# Ala-Thr

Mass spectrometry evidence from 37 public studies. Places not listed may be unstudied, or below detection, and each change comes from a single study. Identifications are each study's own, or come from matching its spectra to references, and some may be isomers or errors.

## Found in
* feces (Mus musculus) [8 studies]
* liver (Mus musculus) [8 studies]
* feces (Homo sapiens) [6 studies]
* intestinal contents (Larimichthys crocea) [2 studies]
* intestinal contents (Acrossocheilus fasciatus) [1 study]
* midgut (Bombyx mori) [1 study]
* jejunal contents (Bos taurus) [1 study]
* feces (Bos taurus) [1 study]
* larva (Danio rerio) [1 study]
* liver (Eleutheronema tetradactylum) [1 study]
* cultured cells (Hannaella zeae) [1 study]
* saliva (Homo sapiens) [1 study]
* cultured cells (Microcystis aeruginosa) [1 study]
* feces (Mus musculus with Rhizopus microsporus) [1 study]
* stomach (Mus musculus) [1 study]
* liver (Rattus norvegicus) [1 study]
* colon (Rattus norvegicus) [1 study]
* feces (Rhinolophus ferrumequinum) [1 study]
* intestine (Seriola dumerili) [1 study]
* cultured cells (Yarrowia lipolytica) [1 study]
* cultured cells (microbial community) [1 study]

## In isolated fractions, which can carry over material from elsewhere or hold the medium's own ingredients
* cell suspension culture, soluble fraction (Arabidopsis thaliana) [1 study]
* cultured cells, culture medium (Bacillus sp. HC-1) [1 study]
* cultured cells, culture medium (Gordonia sp. HAEJ-1) [1 study]
* cultured cells, culture medium (Leucobacter sp. HA-1 with Bacillus sp. HC-1) [1 study]
* cultured cells, culture medium (Leucobacter sp. HA-1 with Gordonia sp. HAEJ-1) [1 study]

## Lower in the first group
* human stool; post-cholecystectomy diarrhea vs healthy: 2.1-fold (n=17)
* feces of mice; Hypsizygus marmoreus vs none, both on a high-fat diet: 2.2-fold (n=5)
* liver of male ICR mice; tetracycline vs saline: 2.6-fold (n=7)